**Pregnenolone sulfate**

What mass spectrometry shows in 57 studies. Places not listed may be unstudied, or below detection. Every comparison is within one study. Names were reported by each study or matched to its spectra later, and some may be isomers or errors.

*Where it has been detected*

- blood plasma (Homo sapiens) [28 studies]
- blood serum (Homo sapiens) [17 studies]
- feces (Homo sapiens) [4 studies]
- feces (Felis catus) [1 study]
- blood (Homo sapiens) [1 study]
- seminal plasma (Homo sapiens) [1 study]
- kidney (Homo sapiens) [1 study]
- meconium (Homo sapiens) [1 study]
- semen (Homo sapiens) [1 study]
- blood serum (Moschus berezovskii) [1 study]
- blood serum (Sus scrofa) [1 study]
- blood plasma (Sus scrofa) [1 study]

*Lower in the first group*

- 6 months vs baseline (under 16 weeks), vaginally delivered non-allergic infants [feces of human infants at risk of allergy]: 2.8-fold (n=39)
- 12 months vs 6 months, vaginally delivered non-allergic infants [feces of human infants at risk of allergy]: 4.3-fold (n=39)
- ccRCC tumour vs adjacent normal kidney [surgically resected human kidney tissue from clear cell renal cell carcinoma patients]: 9.8-fold (n=11)